# Escherichia coli BW25113 metabolites during growth on fructose compared with glucose

Escherichia coli K-12 strain BW25113 was grown in M9 minimal medium with fructose or glucose as the sole carbon source and harvested in exponential phase. Both sugars are taken up by phosphotransferase systems and feed into upper glycolysis. Metabolites were measured by targeted LC-MS/MS with a 13C-labelled E. coli extract as internal standard.

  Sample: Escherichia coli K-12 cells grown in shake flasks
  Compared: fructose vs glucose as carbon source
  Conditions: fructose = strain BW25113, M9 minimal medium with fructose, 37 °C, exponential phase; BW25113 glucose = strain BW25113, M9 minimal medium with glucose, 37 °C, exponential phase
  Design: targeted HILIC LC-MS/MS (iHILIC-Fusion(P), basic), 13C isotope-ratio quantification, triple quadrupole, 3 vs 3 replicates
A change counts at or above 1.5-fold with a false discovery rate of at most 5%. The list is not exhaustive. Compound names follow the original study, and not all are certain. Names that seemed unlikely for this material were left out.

Of 74 compounds compared, 2 were higher and 5 lower in “fructose” than in “BW25113 glucose”.

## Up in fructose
molecule,fold change,consistent replicates
N-Succinyl-2-amino-6-ketopimelic acid,1.8x,3/3
Ketoleucine,1.7x,3/3

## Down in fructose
compound,fold change,consistent replicates
Pentose phosphate,2.7x,3/3
Glucosamine phosphate,2.1x,3/3
Sedoheptulose 7-phosphate,1.9x,3/3
N-Acetylglutamic acid,1.9x,3/3
dTDP,1.7x,3/3

Differences are modest. The clearest fall is in pentose phosphate and sedoheptulose 7-phosphate of the pentose phosphate pathway, together with glucosamine phosphate, the first intermediate on the way to cell-wall amino sugars.